Metabolites detected in human feces from people with MASLD and matched healthy controls using a targeted panel

Stool was collected from adults with metabolic dysfunction-associated steatotic liver disease (MASLD), a fatty liver condition tied to obesity and insulin resistance, and from healthy controls of similar age and sex. Freeze-dried stool was extracted, derivatized and analysed by targeted UPLC-MS/MS using a fixed commercial panel calibrated against authentic standards. Because the panel is predefined, the list shows which panel compounds were measured in stool, not everything stool contains.

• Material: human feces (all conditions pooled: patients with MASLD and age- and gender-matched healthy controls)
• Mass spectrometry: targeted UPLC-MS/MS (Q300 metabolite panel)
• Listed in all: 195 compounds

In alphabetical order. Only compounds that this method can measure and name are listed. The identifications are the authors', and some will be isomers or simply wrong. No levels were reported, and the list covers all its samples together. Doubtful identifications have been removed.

• 1-Methylhistidine
• 1-Methylnicotinamide
• 12-Ketochenodeoxycholic acid
• 12-Ketolithocholic acid
• 2-Aminoadipic acid
• 2-Aminobutyric acid
• 2-Hydroxy-3-methylbutyric acid
• 2-Hydroxybutyric acid
• 2-Hydroxycaproic acid
• 2-Hydroxyglutaric acid
• 2-Hydroxyisobutyric acid
• 2-Hydroxyphenylacetic acid
• 2-Methylbutyric acid
• 2-Methylbutyrylcarnitine
• 2-Oxoglutaric acid
• 3-(3-Hydroxyphenyl)-3-hydroxypropanoic acid
• 3-Hydroxybutyric acid
• 3-Hydroxyisovaleric acid
• 3-Hydroxyisovalerylcarnitine
• 3-Hydroxyphenylacetic acid
• 3-Methyl-2-oxovaleric acid
• 3-Methyladipic acid
• 3-Oxocholic acid
• 4-Hydroxybenzoic acid
• 4-Hydroxyphenylacetic acid
• 4-Hydroxyproline
• 4-Methylhexanoic acid
• 5-Aminolevulinic acid
• 5Z-Dodecenoic acid
• 7-Dehydrocholic acid
• 7-Ketolithocholic acid
• Acetic acid
• Acetylglycine
• Aconitic acid
• Adipic acid
• Adrenic acid
• Alanine
• alpha-Linolenic acid
• alpha-Muricholic acid
• AMP
• Anserine
• Arachidonic acid
• Arginine
• Asparagine
• Aspartic acid
• Azelaic acid
• beta-Muricholic acid
• Butyric acid
• Capric acid
• Caproic acid
• Caprylic acid
• CAR 10:0
• CAR 12:0
• CAR 14:0
• CAR 16:0
• CAR 18:0
• CAR 18:1
• CAR 18:2
• CAR 3:0
• CAR 3:0;DC
• CAR 5:0
• CAR 8:0
• Carnitine
• Carnosine
• Chenodeoxycholic acid
• Cholic acid
• Citraconic acid
• Citramalic acid
• Citric acid
• Citrulline
• Coumaric acid
• Creatine
• Crotonic acid
• Dihomo-gamma-linolenic acid
• Dihydrocaffeic acid
• Dimethylglycine
• Docosahexaenoic acid
• Docosapentaenoic acid
• EPA
• Erythronic acid
• FA 13:0
• FA 15:1
• FA 17:1
• Fructose
• Fucose
• Fumaric acid
• GABA
• Galactonic acid
• gamma-Glu-Ala
• gamma-Linolenic acid
• Glucaric acid
• Gluconolactone
• Glutaconic acid
• Glutamic acid
• Glutamine
• Glutaric acid
• Glutarylcarnitine
• Gly-Leu
• Gly-Pro
• Glyceric acid
• Glycine
• Glycochenodeoxycholic acid
• Glycocholic acid
• Glycodeoxycholic acid
• Glycolithocholic acid
• Glycoursodeoxycholic acid
• Hexose disaccharide
• Hippuric acid
• Histidine
• Homovanillic acid
• Hydrocinnamic acid
• Hydroxyphenyllactic acid
• Hyocholic acid
• Hyodeoxycholic acid
• Imidazolepropionic acid
• Indole-3-acetic acid
• Indole-3-carboxaldehyde
• Indole-3-propionic acid
• Indolelactic acid
• Isoallolithocholic acid
• Isobutyric acid
• Isodeoxycholic acid
• Isoleucine
• Isolithocholic acid
• Isovaleric acid
• Itaconic acid
• Ketoleucine
• Lauric acid
• Leucine
• Linoelaidic acid
• Linoleic acid
• Lithocholic acid
• Lithocholic acid 3-sulfate
• Lysine
• Malic acid
• Malonic acid
• Melibiose
• Methionine
• Methylglutaric acid
• Methylmalonic acid
• Methylmalonylcarnitine
• Methylsuccinic acid
• Myristelaidic acid
• Myristic acid
• Myristoleic acid
• N-Acetylaspartic acid
• N-Acetylglutamine
• N-Acetylneuraminic acid
• N-Acetylserine
• N-Acetyltryptophan
• N-Phenylacetylphenylalanine
• Nicotinic acid
• Norcholic acid
• Oleic acid
• omega-Muricholic acid
• Ornithine
• Oxalic acid
• Palmitelaidic acid
• Palmitoleic acid
• Pentadecanoic acid
• Petroselinic acid
• Phenylacetylglutamine
• Phenylalanine
• Phenyllactic acid
• Phenylpyruvic acid
• Pimelic acid
• Pipecolic acid
• Proline
• Propionic acid
• Protocatechuic acid
• Pyroglutamic acid
• Pyruvic acid
• Quinic acid
• Ribulose
• Ricinoleic acid
• Sarcosine
• Sebacic acid
• Serine
• Shikimic acid
• Suberic acid
• Succinic acid
• Sulfolithocholylglycine
• Tartaric acid
• Taurochenodeoxycholic acid
• Taurocholic acid
• Taurodeoxycholic acid
• Threonine
• Tryptophan
• Tyrosine
• Undecanoic acid
• Ursocholic acid
• Ursodeoxycholic acid
• Valeric acid
• Valine
• Xylulose

Many of the compounds come from gut bacteria. These include short-chain and branched-chain fatty acids such as acetic, propionic, butyric and isovaleric acid, and secondary bile acids such as lithocholic acid along with its iso- and oxo- forms. The list also has tryptophan-derived indoles such as indole-3-propionic acid and indole-3-acetic acid, and phenyl acids from aromatic amino acid fermentation.